**CAR 18:0;OH**

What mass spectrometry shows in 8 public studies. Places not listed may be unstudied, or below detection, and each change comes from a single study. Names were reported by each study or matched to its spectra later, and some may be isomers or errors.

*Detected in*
blood serum (Mus musculus)  2 studies
heart (Mus musculus)  1 study
stomach (Mus musculus)  1 study
heart ventricle (Mus musculus)  1 study
brown adipose tissue (Mus musculus)  1 study
longissimus dorsi muscle (Ovis aries)  1 study
liver (Rattus norvegicus)  1 study

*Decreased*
heart ventricle tissue of mice | high-fat diet vs chow, wild type at 2 months | 1.9-fold (n=10)
heart ventricle tissue of mice | high-fat diet vs chow, ob/ob at 10 months | 1.8-fold (n=10)